## Metabolites detected in feces of osteosarcoma-bearing C3H mice on normal or methionine-restricted diets (HILIC, positive mode)

Feces were sampled from C3H mice with orthotopic tibial tumours formed by DuNN mouse osteosarcoma cells in which Mtap had been knocked down. Loss of MTAP, the enzyme that salvages methionine from methylthioadenosine, leaves tumours reliant on methionine metabolism. The mice were kept on a normal or a methionine-restricted diet. The compounds listed were detected across all of these mice together by untargeted HILIC LC-MS/MS in positive ion mode.

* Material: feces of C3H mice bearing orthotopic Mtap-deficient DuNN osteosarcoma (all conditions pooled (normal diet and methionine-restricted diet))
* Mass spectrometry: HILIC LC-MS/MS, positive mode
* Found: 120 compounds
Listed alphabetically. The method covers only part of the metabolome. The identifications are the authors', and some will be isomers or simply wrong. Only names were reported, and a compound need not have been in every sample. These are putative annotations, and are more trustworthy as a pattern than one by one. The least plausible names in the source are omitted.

* 1-Methylhistamine
* 1-Methylnicotinamide
* 1-Pyrroline-5-carboxylic acid
* 2-Aminoadipic acid
* 2-Piperidone
* 4-Guanidinobutanoic acid
* 4-Pyridoxic acid
* 5-Aminopentanamide
* 7-Methylguanine
* Adenosine
* Ala-Leu
* Ala-Pro
* Ala-Val
* Arginine
* beta-Sitosterol
* Betaine
* CAR 14:0
* CAR 16:0
* CAR 16:1
* CAR 18:0
* CAR 18:1
* CAR 2:0
* Carnitine
* Choline
* Citrulline
* Creatine
* Creatinine
* Cytidine
* Cytosine
* Deoxyadenosine
* Deoxycarnitine
* Dimethylglycine
* Glutamine
* Gly-Leu
* Gly-Pro
* Guanine
* Guanosine
* Histamine
* Histidine
* Indole-3-carboxylic acid
* Isobutyrylglycine
* Isoleucine
* Isovalerylglycine
* Leu-Ile
* Leu-Met
* Leu-Ser
* Leu-Val
* LPC 16:0
* LPC 16:1
* LPC 18:1
* LPC 18:2
* LPC 20:4
* LPE 16:0
* LPE 16:1
* LPE 18:0
* LPE 18:2
* LPE 20:4
* Lys-Ala
* Lys-Val
* Lysine
* Maltose
* Methionine
* Methionine sulfoxide
* Methylimidazoleacetic acid
* Muramic acid
* N-Acetylasparagine
* N-Acetylcadaverine
* N-Acetylleucine
* N-Acetylornithine
* N-Acetylphenylalanine
* N-Acetylputrescine
* N-Carbamoylputrescine
* N6-Acetyllysine
* Nicotinamide
* Nicotinic acid
* Oleoyl ethanolamide
* Ornithine
* Pantothenic acid
* PC 16:0_16:0
* PE 16:0_18:2
* Phe-Ala
* Phe-Asp
* Phe-Ile
* Phe-Pro
* Phe-Tyr
* Phenylacetylglycine
* Phenylalanine
* Pipecolic acid
* Pro-Pro
* Pro-Thr
* Proline
* Pyridoxal
* Pyridoxine
* Riboflavin
* Serotonin
* SM 18:1;O2/16:0
* Sphinganine
* Sphingosine
* Stigmasterol
* Taurodeoxycholic acid
* Thiamine
* Thr-Asp
* Thr-Leu
* Thr-Phe
* Thr-Tyr
* Thymine
* Trimethylamine N-oxide
* Trp-Ile
* Trp-Phe
* Tryptamine
* Tryptophan
* Tyr-Ala
* Tyr-Ile
* Tyr-Val
* Tyramine
* Val-Met
* Val-Phe
* Val-Pro
* Val-Val
* Valine

Many short dipeptides appear, consistent with protein breakdown in the gut lumen. Acylcarnitines and lysophospholipids are also present. Plant sterols such as beta-sitosterol and stigmasterol probably come from the chow, and muramic acid from bacterial cell walls. Methionine and methionine sulfoxide were detected, but this list pools both diets, so it cannot show how methionine restriction changes them.